# PC O-18:0_18:1

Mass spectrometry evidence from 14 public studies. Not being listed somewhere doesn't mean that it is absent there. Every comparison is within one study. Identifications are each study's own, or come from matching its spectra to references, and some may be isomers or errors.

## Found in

blood serum (Homo sapiens) — 2 studies
CHO-K1 cells (Cricetulus griseus) — 1 study
HEK293T cells (Homo sapiens) — 1 study
colorectal tumor (Homo sapiens) — 1 study
breast cancer xenograft (Homo sapiens with Mus musculus) — 1 study
breast cancer xenograft (Homo sapiens with Mus musculus with Gallus gallus) — 1 study
LIM1215 cells (Homo sapiens) — 1 study
786-O xenograft tumor (Homo sapiens with Mus musculus) — 1 study
OVCAR-8 cells (Homo sapiens) — 1 study
cerebral cortex (Homo sapiens) — 1 study
blood plasma (Mus musculus) — 1 study
hepatocytes (Mus musculus) — 1 study
renal proximal tubule cells (Mus musculus) — 1 study

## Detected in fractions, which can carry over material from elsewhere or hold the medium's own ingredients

Huh7 cells, Golgi apparatus (Homo sapiens) — 1 study

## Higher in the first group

chick CAM engraftment vs ex vivo slice culture, day 9 [human primary triple-negative breast cancer patient-derived xenograft tumour tissue]: 2.5-fold (n=3)
day 9 vs day 2 on chick CAM, fresh fragments [human primary triple-negative breast cancer patient-derived xenograft tumour tissue]: 2-fold (n=3)